PC P-18:0_22:6

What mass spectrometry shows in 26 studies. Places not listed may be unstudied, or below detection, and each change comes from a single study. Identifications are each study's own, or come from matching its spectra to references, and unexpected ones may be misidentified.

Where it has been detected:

blood plasma (Homo sapiens) [5 studies]
liver (Mus musculus) [4 studies]
blood serum (Homo sapiens) [3 studies]
blood serum (Mus musculus) [2 studies]
intestine (Eleutheronema tetradactylum) [1 study]
liver (Eleutheronema tetradactylum) [1 study]
peripheral blood mononuclear cells (Homo sapiens) [1 study]
bronchoalveolar lavage fluid (Homo sapiens with Mycoplasma pneumoniae) [1 study]
A549 cells (Homo sapiens) [1 study]
A549 cells (Homo sapiens with Alphainfluenzavirus influenzae) [1 study]
sperm (Mus musculus) [1 study]
colon (Mus musculus) [1 study]
left ventricle (Mus musculus) [1 study]
heart (Mus musculus) [1 study]
RAW264.7 cells (Mus musculus) [1 study]
longissimus dorsi muscle (Ovis aries) [1 study]
left ventricle (Papio anubis) [1 study]

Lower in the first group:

human blood plasma | rheumatoid arthritis not responding to treatment vs healthy | 1.8-fold (n=10)